**Metabolite changes in Chlamydomonas reinhardtii cw15 after 12 h of nitrogen deprivation**

Cells of the wall-deficient Chlamydomonas reinhardtii strain CC-400 cw15, grown on acetate with ammonium as the nitrogen source, were transferred to nitrogen-free medium. Samples taken 12 h later, by which point growth has slowed and oil accumulation has begun, are compared with cells sampled at the moment of transfer. Primary metabolites were measured by GC-TOF-MS after methoximation and silylation.

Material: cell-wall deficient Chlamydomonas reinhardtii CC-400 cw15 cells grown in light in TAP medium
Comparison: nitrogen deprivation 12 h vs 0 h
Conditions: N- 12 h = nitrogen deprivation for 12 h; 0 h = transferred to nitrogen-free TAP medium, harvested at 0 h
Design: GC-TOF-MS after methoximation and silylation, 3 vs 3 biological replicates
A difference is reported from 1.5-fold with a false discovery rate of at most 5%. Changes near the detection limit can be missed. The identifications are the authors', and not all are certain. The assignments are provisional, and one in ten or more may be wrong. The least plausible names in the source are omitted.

Of 84 compounds compared, 7 were higher and 7 lower in “N- 12 h” than in “0 h”.

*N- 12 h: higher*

| molecule | fold |
| --- | --- |
| Guanine | 34-fold |
| Ketoleucine | 4.8-fold |
| 4-Hydroxybenzoic acid | 2.6-fold |
| Fructose | 2.4-fold |
| Urea | 2.4-fold |
| Sucrose | 2.1-fold |
| Threitol | 2.1-fold |

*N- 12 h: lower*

| compound | fold |
| --- | --- |
| Proline | 8.3-fold |
| Glutamic acid | 6.3-fold |
| 2-Isopropylmalic acid | 5.9-fold |
| Glutamine | 4-fold |
| Isocitric acid | 2.4-fold |
| Valine | 2.2-fold |
| Cysteine | 2.2-fold |

Glutamate and glutamine, the first products of ammonium assimilation, are strongly depleted, as are proline, 2-isopropylmalate, valine and cysteine. Guanine rises most sharply, and ketoleucine and urea also increase. With no nitrogen-replete series sampled in parallel, time in culture contributes alongside the nitrogen removal.